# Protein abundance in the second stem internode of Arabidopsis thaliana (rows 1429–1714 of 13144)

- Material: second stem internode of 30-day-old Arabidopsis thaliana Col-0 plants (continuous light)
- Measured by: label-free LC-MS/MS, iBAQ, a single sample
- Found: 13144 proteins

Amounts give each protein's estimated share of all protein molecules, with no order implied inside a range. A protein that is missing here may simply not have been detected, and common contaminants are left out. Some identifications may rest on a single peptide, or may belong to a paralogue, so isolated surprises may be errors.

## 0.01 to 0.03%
- AAE3, Oxalate--CoA ligase [Q9SMT7]
- AATP1, ADP,ATP carrier protein 1, chloroplastic [Q39002]
- ACBP4, Acyl-CoA-binding domain-containing protein 4 [Q9MA55]
- ALDH10A9, Aminoaldehyde dehydrogenase ALDH10A9, peroxisomal [Q9STS1]
- ALPHAC-AD, AP-2 complex subunit alpha-2 [Q8LPK4]
- APE1 [AT5G38660]
- APP1, Aminopeptidase P1 [F4JQH3]
- ASE2, Amidophosphoribosyltransferase 2, chloroplastic [Q9STG9]
- ASNAP2, Alpha-soluble NSF attachment protein 2 [Q9SPE6]
- At1g01080, RNA-binding (RRM/RBD/RNP motifs) family protein [AT1G01080]
- At1g02816, Uncharacterized protein [AT1G02816]
- At1g07440, Tropinone reductase homolog At1g07440 [P0DKI3]
- At1g21680, DPP6 N-terminal domain-like protein [AT1G21680]
- AT1G29250
- At1g29660, GDSL esterase/lipase At1g29660 [Q9C7N5]
- At1g32220, Uncharacterized protein At1g32220, chloroplastic [Q9FVR6]
- At1g47710, Serpin-ZX [Q9S7T8]
- At1g54020, GDSL esterase/lipase At1g54020 [Q9C5N8]
- At1g64710, Alcohol dehydrogenase-like 4 [Q8VZ49]
- At1g65270, ER membrane protein complex subunit 10 [AT1G65270]
- At1g72550, Phenylalanine--tRNA ligase beta subunit, cytoplasmic [Q9SGE9]
- At2g02050, NADH dehydrogenase [ubiquinone] 1 beta subcomplex subunit 7 [Q9SKC9]
- At2g18110, Elongation factor 1-delta 2 [Q9SI20]
- At2g21390, Coatomer subunit alpha-2 [Q9SJT9]
- At2g35040, MGS-like domain-containing protein [AT2G35040]
- At2g35410, Putative chloroplast RNA binding protein [AT2G35410]
- At2g44210, At2g44210/F4I1.2 [AT2G44210]
- At2g44310, (thale cress) hypothetical protein [AT2G44310]
- At2g44640, Expressed protein [AT2G44640]
- At2g45640, Histone deacetylase complex subunit SAP18 [O64644]
- At3g01130, ATP synthase E chain [AT3G01130]
- At3g02770, Putative 4-hydroxy-4-methyl-2-oxoglutarate aldolase 1 [Q9M8R9]
- At3g07680, Transmembrane emp24 domain-containing protein p24beta2 [Q9S7M9]
- At3g12260, NADH dehydrogenase [ubiquinone] 1 alpha subcomplex subunit 6 [Q9LHI0]
- At3g13860, Chaperonin CPN60-like 2, mitochondrial [Q93ZM7]
- At3g18280, (thale cress) hypothetical protein [AT3G18280]
- At3g18410, NADH dehydrogenase [ubiquinone] 1 beta subcomplex subunit 10-B [Q94C12]
- At3g22850, (thale cress) hypothetical protein [AT3G22850]
- At3g23300, Probable methyltransferase PMT1 [Q8H118]
- At3g50780, BTB/POZ domain-containing protein At3g50780 [Q9SVM0]
- At3g62360, Uncharacterized protein At3g62360 [AT3G62360]
- At4g00165, Putative lipid-binding protein At4g00165 [Q8RW93]
- At4g13780, Methionine--tRNA ligase, cytoplasmic [Q9SVN5]
- At4g18810, NAD(P)-binding Rossmann-fold superfamily protein [AT4G18810]
- At4g24780, Probable pectate lyase 18 [Q9C5M8]
- At4g27700, Rhodanese-like domain-containing protein 14, chloroplastic [Q94A65]
- At4g29120, Probable 3-hydroxyisobutyrate dehydrogenase-like 1, mitochondrial [Q9SZE1]
- At4g36750, Probable NAD(P)H dehydrogenase (quinone) FQR1-like 2 [O23207]
- At4g39280, Phenylalanine--tRNA ligase alpha subunit, cytoplasmic [Q9T034]
- At5g08100, Isoaspartyl peptidase/L-asparaginase 1 [P50287]
- At5g14590, Isocitrate dehydrogenase [NADP], chloroplastic/mitochondrial [Q8LPJ5]
- At5g18970, (thale cress) hypothetical protein [AT5G18970]
- At5g20060, Alpha/beta-Hydrolases superfamily protein [AT5G20060]
- At5g40450, Uncharacterized protein At5g40450 [AT5G40450]
- AT5G44020
- At5g47190, Large ribosomal subunit protein bL19cy [Q8RXX5]
- At5g48480, Uncharacterized protein At5g48480 [Q9LV66]
- At5g57330, glucose-6-phosphate 1-epimerase [AT5G57330]
- AT5G59613
- At5g63680, Pyruvate kinase [AT5G63680]
- AXR4, Protein AUXIN RESPONSE 4 [Q9FZ33]
- BAM3, Beta-amylase 3, chloroplastic [O23553]
- BGAL10, Beta-galactosidase 10 [Q9FN08]
- BGAL5, Beta-galactosidase 5 [Q9MAJ7]
- BHLH81, Transcription factor bHLH81 [Q9M0R0]
- CDA1, Cytidine deaminase 1 [O65896]
- CGS1, Cystathionine gamma-synthase 1, chloroplastic [P55217]
- CINV1, Alkaline/neutral invertase CINV1 [Q9LQF2]
- CLPP4, ATP-dependent Clp protease proteolytic subunit 4, chloroplastic [Q94B60]
- CLPP6, ATP-dependent Clp protease proteolytic subunit 6, chloroplastic [Q9SAA2]
- CLPR4, ATP-dependent Clp protease proteolytic subunit-related protein 4, chloroplastic [Q8LB10]
- COX5B-2, Cytochrome c oxidase subunit 5b-2, mitochondrial [Q9SSB8]
- CP12-2, Calvin cycle protein CP12-2, chloroplastic [Q9LZP9]
- CP29A, 29 kDa ribonucleoprotein, chloroplastic [Q43349]
- CYP83B1, Cytochrome P450 83B1 [O65782]
- DAPB1, 4-hydroxy-tetrahydrodipicolinate reductase 1, chloroplastic [O80574]
- DPE2, 4-alpha-glucanotransferase DPE2 [Q8RXD9]
- DSK2B, Ubiquitin domain-containing protein DSK2b [Q9SII8]
- EIF4A3, Eukaryotic initiation factor 4A-III homolog [Q94A52]
- ELF5A-3, Eukaryotic translation initiation factor 5A-3 [Q9C505]
- EMB1027, Arginine--tRNA ligase, chloroplastic/mitochondrial [O23247]
- ENO1, Enolase 1, chloroplastic [Q9C9C4]
- ERF1-2, Eukaryotic peptide chain release factor subunit 1-2 [Q9LPV8]
- EULS3, Ricin B-like lectin EULS3 [Q945P1]
- EXPA15, Expansin-A15 [O80622]
- EXPA4, Expansin-A4 [O48818]
- EXPA6, Expansin-A6 [Q38865]
- FAH, Fumarylacetoacetase [Q8RW90]
- FAP1, Fatty-acid-binding protein 1 [Q9M1X2]
- FAX3, Protein FATTY ACID EXPORT 3, chloroplastic [Q9ZVH7]
- FBA4, Fructose-bisphosphate aldolase 4, cytosolic [F4KGQ0]
- FTSZ2-2, Cell division protein FtsZ homolog 2-2, chloroplastic [Q9LXJ0]
- FYPP3, Phytochrome-associated serine/threonine-protein phosphatase 3 [Q9LHE7]
- G6PD6, Glucose-6-phosphate 1-dehydrogenase 6, cytoplasmic [Q9FJI5]
- GDH1, Glutamate dehydrogenase 1 [Q43314]
- GRF9, 14-3-3-like protein GF14 mu [Q96299]
- GSTF6, Glutathione S-transferase F6 [P42760]
- HEMB1, Delta-aminolevulinic acid dehydratase 1, chloroplastic [Q9SFH9]
- HIPP26, Heavy metal-associated isoprenylated plant protein 26 [Q9SZN7]
- HISN8, Histidinol dehydrogenase, chloroplastic [Q9C5U8]
- HP30-2, Chloroplastic import inner membrane translocase subunit HP30-2 [Q9FLT9]
- HSP70-17, Heat shock 70 kDa protein 17 [F4JMJ1]
- HSP70-9, Heat shock 70 kDa protein 9, mitochondrial [Q8GUM2]
- LAC17, Laccase-17 [Q9FJD5]
- LPA3, Protein LPA3 [Q8H0W0]
- LYM2, LysM domain-containing GPI-anchored protein 2 [O23006]
- MAGO, Protein mago nashi homolog [O23676]
- MAP2B, Methionine aminopeptidase 2B [Q56Y85]
- MFP1, MAR-binding filament-like protein 1 [Q9LW85]
- MFP2, Peroxisomal fatty acid beta-oxidation multifunctional protein MFP2 [Q9ZPI5]
- MIRO1, Mitochondrial Rho GTPase 1 [Q8RXF8]
- NAA15, N-terminal acetyltransferase A complex auxiliary subunit NAA15 [Q8VZM1]
- ndhS, NAD(P)H-quinone oxidoreductase subunit S, chloroplastic [Q9T0A4]
- NHL1, NDR1/HIN1-like protein 1 [Q9SRN0]
- NHL3, NDR1/HIN1-like protein 3 [Q9FNH6]
- NIT3, Nitrilase 3 [P46010]
- NRPB5A, DNA-directed RNA polymerases II and IV subunit 5A [O81098]
- OOP, Organellar oligopeptidase A, chloroplastic/mitochondrial [Q94AM1]
- OPR3, 12-oxophytodienoate reductase 3 [Q9FUP0]
- OST1A, Dolichyl-diphosphooligosaccharide--protein glycosyltransferase subunit 1A [Q9SFX3]
- OST1B, Dolichyl-diphosphooligosaccharide--protein glycosyltransferase subunit 1B [Q9ZUA0]
- OTU2, OVARIAN TUMOR DOMAIN-containing deubiquitinating enzyme 2 [Q9LPT6]
- P4H4, Probable prolyl 4-hydroxylase 4 [Q8LAN3]
- PAE3, Pectin acetylesterase 3 [O80731]
- PAP1, Probable plastid-lipid-associated protein 1, chloroplastic [O81439]
- PAP4, Probable plastid-lipid-associated protein 4, chloroplastic [Q9LU85]
- PBP1, PYK10-binding protein 1 [O04314]
- PCK1, Phosphoenolpyruvate carboxykinase (ATP) 1 [Q9T074]
- PFD2, Prefoldin subunit 2 [Q9LJ98]
- PFK5, ATP-dependent 6-phosphofructokinase 5, chloroplastic [Q8VYN6]
- PHB1, Prohibitin-1, mitochondrial [O49460]
- PIP1-1, Aquaporin PIP1-1 [P61837]
- PIP2-3, Aquaporin PIP2-3 [P30302]
- PLIM2A, LIM domain-containing protein PLIM2a [O80839]
- PP16-2, 16 kDa phloem protein 2 [Q9C8S6]
- PPD1, PsbP domain-containing protein 1, chloroplastic [O23403]
- PPD6, PsbP domain-containing protein 6, chloroplastic [Q9LXX5]
- PRR1, Pinoresinol reductase 1 [Q9FVQ6]
- PSAT2, Phosphoserine aminotransferase 2, chloroplastic [Q9SHP0]
- PSL4, Glucosidase 2 subunit beta [Q9FM96]
- PURA1, Transcription factor Pur-alpha 1 [Q9SKZ1]
- PVA12, Vesicle-associated protein 1-2 [Q9SHC8]
- PYL1, Abscisic acid receptor PYL1 [Q8VZS8]
- RABA2C, Ras-related protein RABA2c [Q96283]
- RABA4A, Ras-related protein RABA4a [Q9FJN8]
- RABG3A, Ras-related protein RABG3a [Q948K8]
- RAD23C, Ubiquitin receptor RAD23c [Q84L31]
- RD29A, Low-temperature-induced 78 kDa protein [Q06738]
- RFNR2, Ferredoxin--NADP reductase, root isozyme 2, chloroplastic [Q9S9P8]
- RGP5, Probable UDP-arabinopyranose mutase 5 [Q9FFD2]
- RH11, DEAD-box ATP-dependent RNA helicase 11 [Q8LA13]
- RICE1, Protein RISC-INTERACTING CLEARING 3'-5' EXORIBONUCLEASE 1 [Q9SF21]
- RPL18, Large ribosomal subunit protein uL18c [Q9SX68]
- RPL29, Large ribosomal subunit protein uL29c [Q9FJP3]
- RPL35, Large ribosomal subunit protein bL35c [Q8VZ55]
- RPL36AA, Large ribosomal subunit protein eL42z/eL42y [O23290]
- rps15, Small ribosomal subunit protein uS15c [P56805]
- RPS19C, Small ribosomal subunit protein eS19x [Q9FNP8]
- RPS31, Small ribosomal subunit protein bTHXc [O80439]
- RPS7B, Small ribosomal subunit protein eS7y [Q9M885]
- RPT5A, 26S proteasome regulatory subunit 6A homolog A [Q9SEI2]
- RTNLB4, Reticulon-like protein B4 [Q9FFS0]
- SBE2.2, 1,4-alpha-glucan-branching enzyme 2-2, chloroplastic/amyloplastic [Q9LZS3]
- SBP1, Selenium-binding protein 1 [O23264]
- SBT1.6, Subtilisin-like protease SBT1.6 [O49607]
- SBT4.14, Subtilisin-like protease SBT4.14 [Q9LLL8]
- SBTI1.1, Subtilisin-like protease SBT1.1 [Q84WS0]
- SCPL11, Serine carboxypeptidase-like 11 [Q2V465]
- SCPL48, Serine carboxypeptidase-like 48 [Q56WF8]
- SGT1B, Protein SGT1 homolog B [Q9SUT5]
- SKD1, Protein SUPPRESSOR OF K(+) TRANSPORT GROWTH DEFECT 1 [Q9ZNT0]
- SOX, Sulfite oxidase [Q9S850]
- SPMS, Spermine synthase [Q94BN2]
- SS1, Starch synthase 1, chloroplastic/amyloplastic [Q9FNF2]
- SSL10, Protein STRICTOSIDINE SYNTHASE-LIKE 10 [Q4V3D9]
- STIC2, Nucleoid-associated protein At2g24020, chloroplastic [O82230]
- STR18, Thiosulfate sulfurtransferase 18 [Q9FKW8]
- SYP71, Syntaxin-71 [Q9SF29]
- TGD2, Protein TRIGALACTOSYLDIACYLGLYCEROL 2, chloroplastic [Q9LTR2]
- TIF4A-2, Eukaryotic initiation factor 4A-2 [P41377]
- TL20.3, Thylakoid lumenal protein TL20.3, chloroplastic [Q8H1Q1]
- TOL1, TOM1-like protein 1 [Q9LFL3]
- TPLATE, Protein TPLATE [F4J8D3]
- UAH, Ureidoglycolate hydrolase [Q8VXY9]
- UBP1C, Oligouridylate-binding protein 1C [Q9LJH8]
- UREG, Urease accessory protein G [O64700]
- UXS2, UDP-glucuronic acid decarboxylase 2 [Q9LZI2]
- VAMP711, Vesicle-associated membrane protein 711 [O49377]
- VHA-F, V-type proton ATPase subunit F [Q9ZQX4]
- VLN3, Villin-3 [O81645]
- VTC4, Inositol-phosphate phosphatase [Q9M8S8]
- WDL5, Protein WVD2-like 5 [Q94C48]
- WSD9, Wax ester synthase/diacylglycerol acyltransferase 9 [Q9FK89]

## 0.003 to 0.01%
- ACX3, Acyl-coenzyme A oxidase 3, peroxisomal [P0CZ23]
- AIG2LB, AIG2-like protein B [Q9FIX1]
- AMI1, Amidase 1 [Q9FR37]
- APS2, ATP sulfurylase 2 [Q43870]
- ARAC5, Rac-like GTP-binding protein ARAC5 [Q38937]
- ARF3, ADP-ribosylation factor 3 [P40940]
- At1g01800, NAD(P)-binding Rossmann-fold superfamily protein [AT1G01800]
- AT1G03230
- At1g07040, 2-oxoadipate dioxygenase/decarboxylase, chloroplastic [Q9LMJ7]
- At1g14345, NAD(P)-linked oxidoreductase superfamily protein [AT1G14345]
- At1g26850, Probable methyltransferase PMT2 [B9DFI7]
- At1g67360, REF/SRPP-like protein At1g67360 [Q9FYF7]
- At1g78150, (thale cress) hypothetical protein [AT1G78150]
- At2g27140, At2g27140 [AT2G27140]
- At2g32520, Alpha/beta-Hydrolases superfamily protein [AT2G32520]
- At2g33220, NADH dehydrogenase [ubiquinone] 1 alpha subcomplex subunit 13-B [O49313]
- At3g05950, Germin-like protein subfamily 1 member 7 [Q9SFF9]
- At3g12800, Peroxisomal 2,4-dienoyl-CoA reductase [(3E)-enoyl-CoA-producing] [Q9LTV6]
- At3g55140, Pectate lyase [AT3G55140]
- At3g59780, Rhodanese/Cell cycle control phosphatase superfamily protein [AT3G59780]
- At4g17260, L-lactate dehydrogenase [AT4G17260]
- At4g18440, Adenylosuccinate lyase [AT4G18440]
- At4g29480, (thale cress) hypothetical protein [AT4G29480]
- AT4G38810
- AT5G03880
- At5g16730, WEB family protein At5g16730, chloroplastic [Q9LFE4]
- At5g17530, phosphoglucomutase (alpha-D-glucose-1,6-bisphosphate-dependent) [AT5G17530]
- AT5G41970
- At5g44320, Eukaryotic translation initiation factor 3 subunit D [AT5G44320]
- AT5G65760
- ATP4, ATP synthase protein MI25 [Q04613]
- ATS3A, Embryo-specific protein ATS3A [Q681K2]
- BAM5, Beta-amylase 5 [P25853]
- BFRUCT3, Acid beta-fructofuranosidase 3, vacuolar [Q43348]
- BG2, Glucan endo-1,3-beta-glucosidase, acidic isoform [P33157]
- CHC1, Clathrin heavy chain 1 [Q0WNJ6]
- CIP7, COP1-interacting protein 7 [O80386]
- COBL4, COBRA-like protein 4 [Q9LFW3]
- CPA, N-carbamoylputrescine amidase [Q8VYF5]
- CYP18-2, Peptidyl-prolyl cis-trans isomerase CYP18-2 [Q9SIH1]
- CYP21-4, Peptidyl-prolyl cis-trans isomerase CYP21-4 [Q9C835]
- CYP28, Peptidyl-prolyl cis-trans isomerase CYP28, chloroplastic [O65220]
- DRT102, DNA damage-repair/toleration protein DRT102 [Q05212]
- EIF6-2, Eukaryotic translation initiation factor 6-2 [Q9M060]
- ERABP1, Auxin-binding protein 1 [P33487]
- ERD7, Protein EARLY-RESPONSIVE TO DEHYDRATION 7, chloroplastic [O48832]
- FKBP13, Peptidyl-prolyl cis-trans isomerase FKBP13, chloroplastic [Q9SCY2]
- FLA15, Fasciclin-like arabinogalactan protein 15 [Q9FT45]
- GLYR2, Glyoxylate/succinic semialdehyde reductase 2, chloroplastic [F4I907]
- GSTU5, Glutathione S-transferase U5 [P46421]
- HEXO1, Beta-hexosaminidase 1 [A7WM73]
- HLB1, Protein HLB1 [Q9FHY8]
- HMGS, Hydroxymethylglutaryl-CoA synthase [P54873]
- HP30-1, Chloroplastic import inner membrane translocase subunit HP30-1 [Q9SCK3]
- HSBP, Heat shock factor-binding protein [Q8GW48]
- HSP90-6, Heat shock protein 90-6, mitochondrial [F4JFN3]
- ISPD, 2-C-methyl-D-erythritol 4-phosphate cytidylyltransferase, chloroplastic [P69834]
- LQY1, Protein disulfide-isomerase LQY1, chloroplastic [Q8GSJ6]
- MPK3, Mitogen-activated protein kinase 3 [Q39023]
- NRP1, NAP1-related protein 1 [Q9CA59]
- NUDT3, Nudix hydrolase 3 [Q8L831]
- ORP3C, Oxysterol-binding protein-related protein 3C [Q93Y40]
- PBD1, Proteasome subunit beta type-2-A [O23714]
- PCS1, Glutathione gamma-glutamylcysteinyltransferase 1 [Q9S7Z3]
- PER12, Peroxidase 12 [Q96520]
- PHOS32, Universal stress protein PHOS32 [Q8VYN9]
- PIFI, Protein POST-ILLUMINATION CHLOROPHYLL FLUORESCENCE INCREASE, chloroplastic [Q9LVZ5]
- PLGG1, Plastidal glycolate/glycerate translocator 1, chloroplastic [Q9FVQ4]
- PNSB2, Photosynthetic NDH subunit of subcomplex B 2, chloroplastic [Q94AQ8]
- PP2AA2, Serine/threonine-protein phosphatase 2A 65 kDa regulatory subunit A beta isoform [Q38950]
- PSAE2, Photosystem I reaction center subunit IV B, chloroplastic [Q9S714]
- PUB6, U-box domain-containing protein 6 [O48700]
- PUR5, Phosphoribosylformylglycinamidine cyclo-ligase, chloroplastic [Q05728]
- RACK1C, Small ribosomal subunit protein RACK1x [Q9LV28]
- RBP45A, Polyadenylate-binding protein RBP45A [Q9FPJ8]
- rpl20, Large ribosomal subunit protein bL20c [P56794]
- rpl22, Large ribosomal subunit protein uL22c [P56795]
- RPL5B, Large ribosomal subunit protein uL18y [P49227]
- RPN5A, 26S proteasome non-ATPase regulatory subunit 12 homolog A [Q9FIB6]
- RPN7, 26S proteasome non-ATPase regulatory subunit 6 homolog [Q93Y35]
- RPS29A, Small ribosomal subunit protein uS14z/uS14y/uS14x [Q680P8]
- SCPL7, Serine carboxypeptidase-like 7 [Q9SQX6]
- sks17 [AT5G66920]
- SOT17, Cytosolic sulfotransferase 17 [Q9FZ80]
- STR11, Rhodanese-like domain-containing protein 11, chloroplastic [Q0WWT7]
- TIC40, Protein TIC 40, chloroplastic [Q9FMD5]
- TIF3E1, Eukaryotic translation initiation factor 3 subunit E [Q9C5Z3]
- TIM13, Mitochondrial import inner membrane translocase subunit TIM13 [Q9XH48]
- TUBA1, Tubulin alpha-1 chain [P11139]
- TWN2, Valine--tRNA ligase, mitochondrial 1 [P93736]
- UBC4, Ubiquitin-conjugating enzyme E2 4 [P42748]
- UGT76E9, UDP-glycosyltransferase 76E9 [Q9LS21]
- UGT87A1, UDP-glycosyltransferase 87A1 [O64732]